Anionic and ethanolamine phospholipids in wild-type silkworm (Bombyx mori) pupal wings

Wings were dissected from wild-type silkworm pupae at the P3 developmental stage, and their lipids were profiled by reverse-phase liquid chromatography–mass spectrometry in negative ion mode. This mode favours phosphatidylethanolamines, phosphatidylinositols, phosphatidylserines and their lyso forms. These animals are the controls for a study of ApoD2, a Lepidoptera-specific duplicate of the lipid-carrying lipocalin apolipoprotein D that is strongly expressed in wings.

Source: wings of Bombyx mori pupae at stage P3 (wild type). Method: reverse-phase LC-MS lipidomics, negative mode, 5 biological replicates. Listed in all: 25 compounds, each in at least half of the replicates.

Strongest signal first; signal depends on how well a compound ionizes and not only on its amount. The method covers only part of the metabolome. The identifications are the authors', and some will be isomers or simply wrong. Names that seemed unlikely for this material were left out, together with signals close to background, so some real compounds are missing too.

PE 18:0_18:3; PE 18:1_18:3; PI 18:0_18:3; PE 18:2_18:3; PE 18:3_18:3; PE 16:0_18:3; PE 18:0_18:1; LPI 18:3; PS 18:0_18:2; PI 18:0_18:2; LPS 18:0; PE 16:0_18:1; PI 16:0_18:3; PI 18:1_18:3; PS 18:0_18:3; LPI 18:2; PS 18:1_18:3.
LPS 18:3; LPS 18:1; LPS 18:2; PS 18:0_18:1; LPI 18:1; PE 16:0_18:2; PI 18:0_18:1; PI 16:0_18:2.

Phosphatidylethanolamines and phosphatidylinositols carrying an 18:3 chain lead the list, with PE 18:0_18:3 well ahead of the rest. This fits a mulberry-leaf diet rich in α-linolenic acid. Developing wings hold haemolymph, so some of these lipids may come from circulating lipoproteins rather than wing cells.